## Grain metabolites of hd4-edited versus unedited Hassawi red rice (Oryza sativa)

Hd4 encodes a repressor of flowering in rice, and disrupting it with CRISPR/Cas9 in the late-flowering Hassawi red rice landrace shortens the life cycle and the plant. Dehusked grains from the homozygous hd4 line and from unedited plants were compared by untargeted liquid chromatography–tandem mass spectrometry.

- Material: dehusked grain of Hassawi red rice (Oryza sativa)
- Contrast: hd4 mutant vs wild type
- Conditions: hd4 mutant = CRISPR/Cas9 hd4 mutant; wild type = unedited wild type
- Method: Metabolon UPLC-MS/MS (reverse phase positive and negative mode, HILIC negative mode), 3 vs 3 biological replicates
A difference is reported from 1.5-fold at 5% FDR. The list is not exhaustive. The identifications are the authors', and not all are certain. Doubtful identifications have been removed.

Of 266 compounds compared, 49 were higher and 37 lower in “hd4 mutant” than in “wild type”.

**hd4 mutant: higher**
Pheophorbide A: 13-fold, 3/3 agree; N-p-Coumaroylserotonin: 12-fold, 3/3 agree; Carotene diol: 10-fold, 3/3 agree; Pheophytin a: 8.7-fold, 3/3 agree; Catechin: 4.3-fold, 3/3 agree; Nicotinamide riboside: 3.5-fold, 3/3 agree; Glutathione: 3.3-fold, 3/3 agree; Tryptamine: 2.9-fold, 3/3 agree; Phosphocholine: 2.8-fold, 3/3 agree; Cys-Gly: 2.6-fold, 3/3 agree; Thiamine: 2.4-fold, 3/3 agree; Glutamine: 2.4-fold, 3/3 agree; PC 18:2_18:2: 2.4-fold, 3/3 agree; Glutathione disulfide: 2.3-fold, 3/3 agree; Threonic acid: 2.2-fold, 3/3 agree; PC 38:2 (tentative): 2.2-fold, 3/3 agree; PE 18:2_18:2 (tentative): 2-fold, 3/3 agree; DGDG 16:0_18:3: 2-fold, 3/3 agree.
Isoleucine: 2-fold, 3/3 agree; N-Acetylglutamic acid: 1.9-fold, 3/3 agree; PC 16:0_16:1 (tentative): 1.9-fold, 3/3 agree; MGDG 18:3_18:3 (tentative): 1.9-fold, 3/3 agree; PE 16:0_18:2: 1.9-fold, 3/3 agree; PC 16:0_18:2: 1.9-fold, 3/3 agree; PG 16:0_18:2: 1.8-fold, 3/3 agree; PC 18:2_18:3 (tentative): 1.8-fold, 3/3 agree; gamma-Tocopherol or beta-Tocopherol: 1.8-fold, 3/3 agree; PC 18:1_18:2 (tentative): 1.8-fold, 3/3 agree; MGDG 18:2_18:2 (tentative): 1.8-fold, 3/3 agree; DGDG 18:3_18:3: 1.8-fold, 3/3 agree; MGDG 18:2_18:3 (tentative): 1.7-fold, 3/3 agree; 4-Pyridoxic acid: 1.7-fold, 3/3 agree; PG 18:1_18:2 (tentative): 1.7-fold, 3/3 agree; Sulfate (tentative): 1.7-fold, 3/3 agree; 3-Methylglutaconic acid: 1.7-fold, 2/2 agree; N6,N6,N6-Trimethyllysine: 1.6-fold, 3/3 agree.
2,6-Dihydroxybenzoic acid: 1.6-fold, 3/3 agree; Digalactosylglycerol (tentative): 1.6-fold, 3/3 agree; Deoxyadenosine: 1.6-fold, 3/3 agree; MGDG 16:0_18:2 (tentative): 1.6-fold, 3/3 agree; 5'-Methylthioadenosine: 1.6-fold, 3/3 agree; PC 18:1_18:1: 1.6-fold, 3/3 agree; PI 18:2_18:2 (tentative): 1.6-fold, 3/3 agree; DGDG 16:0_18:2 (tentative): 1.6-fold, 3/3 agree; Tryptophan: 1.6-fold, 3/3 agree; PC 16:0_18:1: 1.6-fold, 3/3 agree; PS 16:0_18:2: 1.5-fold, 3/3 agree; Xanthosine: 1.5-fold, 3/3 agree; PC 18:1_20:1 (tentative): 1.5-fold, 3/3 agree.

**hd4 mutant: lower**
N-Methylpipecolic acid: 11-fold, 3/3 agree; Gluconic acid: 7.2-fold, 3/3 agree; Mannitol or Sorbitol: 6.4-fold, 3/3 agree; Protocatechuic acid: 4.4-fold, 3/3 agree; 4-Amino-5-hydroxymethyl-2-methylpyrimidine: 3.6-fold, 3/3 agree; Guanine: 3.6-fold, 3/3 agree; Fructose: 3.5-fold, 3/3 agree; Spermidine: 3.4-fold, 2/2 agree; Arabitol or Xylitol: 3.2-fold, 3/3 agree.
Octadecenedioic acid: 2.7-fold, 3/3 agree; Adenine: 2.4-fold, 3/3 agree; Ribonic acid: 2.2-fold, 3/3 agree; Galactonic acid: 2.2-fold, 3/3 agree; Xanthine: 2.2-fold, 2/2 agree; Stachyose: 2.2-fold, 2/2 agree; 12,13-DiHOME: 2.1-fold, 3/3 agree; Azelaic acid: 2.1-fold, 3/3 agree; Mannonic acid (tentative): 2-fold, 3/3 agree.
Pyroglutamic acid: 2-fold, 3/3 agree; 4-Hydroxycinnamic acid: 2-fold, 3/3 agree; Arabonic acid or Xylonic acid: 2-fold, 3/3 agree; Pentonic acid (tentative): 1.9-fold, 3/3 agree; Erythronic acid (tentative): 1.9-fold, 3/3 agree; Hypoxanthine: 1.9-fold, 2/2 agree; 9,10-DiHOME: 1.8-fold, 3/3 agree; N5-Acetylornithine: 1.8-fold, 3/3 agree; Glyceric acid: 1.8-fold, 3/3 agree.
Maltitol or Lactitol or Cellobiitol or Palatinitol: 1.8-fold, 3/3 agree; Nicotinic acid: 1.7-fold, 3/3 agree; trans-4-Hydroxyproline: 1.7-fold, 2/2 agree; Proline: 1.7-fold, 3/3 agree; Glucose: 1.7-fold, 3/3 agree; Malonic acid: 1.6-fold, 3/3 agree; Phosphate: 1.6-fold, 2/2 agree; Succinic acid: 1.6-fold, 3/3 agree; Alanine: 1.5-fold, 3/3 agree.
alpha-Tocotrienol: 1.5-fold, 3/3 agree.

Pheophorbide a and pheophytin a, both products of chlorophyll breakdown, rise roughly ninefold or more in hd4 grain, as do N-p-coumaroylserotonin and a carotene diol. Glutathione, its disulfide and Cys-Gly also increase along with many membrane phospholipids and galactolipids. N-methylpipecolic acid, sugar alcohols and most sugar acids fall, though threonic acid rises. Because the mutant flowers much earlier, part of this may reflect altered timing of grain filling rather than a direct effect of Hd4, and the edited line also passed through tissue culture.